# Shoot apical meristem metabolites in female and male papaya (Carica papaya) of two lines, with and without gibberellin treatment

Shoot apical meristems were sampled from female (XX) papaya plants of two lines, ZB and ZH, either untreated or treated with gibberellin at a dose labelled 150 (units not given), and from untreated male (XY) ZH plants. Metabolites were profiled by widely targeted LC-MS/MS. In this system, males carry a Y-specific gene, CpSVP-Yp, which the study proposes raises auxin and then gibberellin to lengthen male flower stalks.

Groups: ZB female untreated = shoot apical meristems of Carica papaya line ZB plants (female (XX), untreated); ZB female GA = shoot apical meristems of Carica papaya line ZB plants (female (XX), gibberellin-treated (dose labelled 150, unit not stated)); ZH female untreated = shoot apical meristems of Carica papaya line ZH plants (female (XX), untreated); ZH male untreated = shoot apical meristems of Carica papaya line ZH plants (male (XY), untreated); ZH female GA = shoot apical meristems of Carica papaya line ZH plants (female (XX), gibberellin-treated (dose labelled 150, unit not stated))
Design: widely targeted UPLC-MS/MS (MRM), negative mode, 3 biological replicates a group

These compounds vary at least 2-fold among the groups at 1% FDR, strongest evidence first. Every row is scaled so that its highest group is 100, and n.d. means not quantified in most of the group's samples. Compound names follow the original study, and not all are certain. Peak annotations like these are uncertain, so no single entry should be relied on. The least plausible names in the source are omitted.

| Molecule | ZB female untreated | ZB female GA | ZH female untreated | ZH male untreated | ZH female GA |
| --- | --- | --- | --- | --- | --- |
| LPC 18:3 | 14 | 20 | 11 | 100 | 15 |
| Uridine | 16 | 34 | 20 | 100 | 13 |
| LPC 18:2 | 21 | 40 | 39 | 100 | 45 |
| Leu-Thr | 25 | 30 | 32 | 100 | 26 |
| 12-OPDA | 81 | 22 | 100 | 62 | 46 |
| Glutathione | 80 | 97 | 100 | 26 | 39 |
| 1-O-Sinapoyl-beta-D-glucose | 100 | 26 | 73 | 62 | 97 |
| Abscisic acid | 54 | 100 | 73 | 27 | 75 |
| LPI 18:2 | 30 | 65 | 46 | 100 | 36 |
| N-Acetylglutamic acid | 45 | 29 | 60 | 60 | 100 |
| LPG 16:0 | 52 | 100 | 54 | 100 | 36 |
| Jasmonic acid | 78 | 30 | 54 | 100 | 30 |
| Gluconic acid | 92 | 60 | 100 | 36 | 94 |
| UDP-N-acetylglucosamine | 100 | 84 | 91 | 37 | 99 |
| UDP-glucose | 67 | 81 | 100 | 43 | 94 |
| Quinic acid | 78 | 48 | 100 | 35 | 87 |
| UMP | 46 | 62 | 55 | 100 | 40 |
| Aspartic acid | 100 | 89 | 69 | 41 | 64 |

In both lines, gibberellin-treated females show lower 12-OPDA and jasmonic acid than untreated females, suggesting that the jasmonate pathway is reduced after gibberellin treatment. In untreated ZH meristems, male samples have the highest levels of several lysophospholipids (LPC 18:3, LPC 18:2, LPI 18:2), uridine and UMP, and lower glutathione than females. Sex can only be compared within the ZH line, and the two lines also differ in genetic background.